## Serum metabolites of people with asymptomatic COVID-19 (negative ion mode)

Serum was taken from adults with SARS-CoV-2 infection but no fever or respiratory symptoms, sampled in Hubei, China, in early 2020. People with major comorbidities such as hypertension, diabetes or chronic organ disease were excluded. Small molecules were profiled by untargeted reversed-phase LC-MS in negative ion mode.

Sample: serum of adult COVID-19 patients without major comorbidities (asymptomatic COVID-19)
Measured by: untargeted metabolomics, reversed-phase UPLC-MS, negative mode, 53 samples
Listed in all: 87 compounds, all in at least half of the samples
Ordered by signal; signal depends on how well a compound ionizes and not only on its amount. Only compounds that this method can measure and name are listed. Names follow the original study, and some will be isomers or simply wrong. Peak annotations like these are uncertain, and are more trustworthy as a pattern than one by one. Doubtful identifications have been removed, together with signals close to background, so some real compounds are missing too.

Lactic acid
Phenylalanine
Tryptophan
Leucine
Uric acid
Arachidonic acid
Uridine
Tyrosine
Indoxyl sulfate
Linoleic acid
Glutamine
Histidine
Docosahexaenoic acid
Glycochenodeoxycholic acid
Citric acid
Oleic acid
CMPF
Hypoxanthine
Bilirubin
Glutamic acid
Xanthine
Threonic acid
Taurine
Deoxycholic acid
Pyruvic acid
Phenyllactic acid
Threonine
Glycocholic acid
Docosapentaenoic acid
Hippuric acid
12,13-DiHOME
Ornithine
4-Hydroxyphenyllactic acid
Taurochenodeoxycholic acid
Indolelactic acid
3-Hydroxybutyric acid
2-Hydroxyglutaric acid
EPA
Phenylacetylglutamine
Pseudouridine
Succinic acid
Adrenic acid
Aspartic acid
Inosine
Pantothenic acid
Androsterone glucuronide
Hexadecanedioic acid
4-Pyridoxic acid
Tetradecanedioic acid
Cystine
Cholic acid
Dodecanedioic acid
N-Acetylmethionine
Oxalic acid
Kynurenine
N-Acetylornithine
Gluconic acid
Isobutyrylglycine
Azelaic acid
Myristic acid
Isovalerylglycine
FA 20:1
Indole-3-acetic acid
4-Hydroxybenzoic acid
Lauric acid
Tiglylglycine
4-Acetamidobutanoic acid
Kynurenic acid
N-Acetylphenylalanine
3-Methoxy-4-hydroxyphenylglycol sulfate
Ascorbic acid
Nicotinuric acid
Cinnamoylglycine
Hexanoylglycine
4-Hydroxyphenylpyruvic acid
1-Methyluric acid
7-Methylxanthine
Capric acid
Capryloylglycine
Xanthurenic acid
Phenylacetylglycine
Asp-Phe
Caprylic acid
Chenodeoxycholic acid
Caproic acid
Theophylline
N-Acetylglutamic acid

Lactate, aromatic amino acids, leucine, uric acid and free polyunsaturated fatty acids lead the list. Gut-microbial and dietary products appear as well, among them indoxyl sulfate, hippuric acid, phenylacetylglutamine and CMPF. Caffeine metabolites such as theophylline reflect diet.